# Metabolites in fine roots of field-grown sand lucerne (Medicago x varia) from a grassland biodiversity experiment

Fine roots (under 2 mm) of sand lucerne, a legume hybrid related to alfalfa, were dug from plots of a long-running grassland biodiversity experiment in Germany, washed free of soil and freeze-dried. The plots differ in how many plant species grow together. Extracts in aqueous methanol were profiled by untargeted reversed-phase LC-MS in positive ion mode, with names assigned computationally from fragmentation spectra.

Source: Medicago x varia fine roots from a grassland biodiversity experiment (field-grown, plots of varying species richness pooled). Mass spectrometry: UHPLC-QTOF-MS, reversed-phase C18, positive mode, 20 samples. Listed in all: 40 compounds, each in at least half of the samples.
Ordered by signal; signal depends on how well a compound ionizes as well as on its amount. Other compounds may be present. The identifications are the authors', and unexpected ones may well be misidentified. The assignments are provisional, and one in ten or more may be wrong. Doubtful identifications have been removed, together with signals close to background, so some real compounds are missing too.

Stachydrine: found in 19 of 20; Medicagenic acid: found in 17 of 20; Soyasaponin I: found in 19 of 20; Asparagine; Oleanolic acid: found in 18 of 20; Glutamic acid; gamma-Glu-Phe: found in 17 of 20; gamma-Glu-Ile: found in 17 of 20; Arginine; LPE 16:0; LPC 16:0; LPE 18:2; 13-HOTrE; Glutamine; Adenine; Aspartic acid; 3-Glc, 28-Glc medicagenic acid: found in 15 of 20; 13-OxoODE: found in 19 of 20; Coumestrol: found in 16 of 20; 28-Glc-medicagenic acid: found in 14 of 20; Soyasaponin III: found in 19 of 20; LPE 18:1; gamma-Glu-Leu: found in 18 of 20.
Tyrosine; Vanillic acid; LPE 18:3; LPC 18:3; p-Coumaroylputrescine: found in 15 of 20; Soyasaponin II: found in 17 of 20; Pantothenic acid; LPE 18:0: found in 19 of 20; Sinapic acid: found in 19 of 20; MGMG 18:2: found in 18 of 20; Pyridoxine; gamma-Glu-Val: found in 19 of 20; Ile-Pro: found in 18 of 20; Leu-Val: found in 17 of 20; Leu-Leu: found in 15 of 20; Ser-Ile: found in 15 of 20; Tyr-Tyr: found in 12 of 20.

After stachydrine, the top of the list is dominated by triterpenoids: medicagenic acid, soyasaponin I and oleanolic acid, plus medicagenic acid glucosides further down, consistent with the saponin-rich roots of Medicago. Several gamma-glutamyl dipeptides also appear. Field roots carry attached microbes and mycorrhizal fungi, which may contribute some signal.